## Piperidine

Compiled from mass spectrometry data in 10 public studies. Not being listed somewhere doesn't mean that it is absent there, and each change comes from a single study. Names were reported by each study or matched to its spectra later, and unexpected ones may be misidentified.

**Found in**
* urine (Homo sapiens) | 3 studies
* feces (Homo sapiens) | 3 studies
* feces (Mus musculus) | 2 studies
* feces (Felis catus) | 1 study
* cecal contents (Mus musculus) | 1 study
* blood plasma (Mus musculus) | 1 study

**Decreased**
* antibiotic treatment vs untreated, in feces of female C57BL/6J mice: 11-fold (n=8)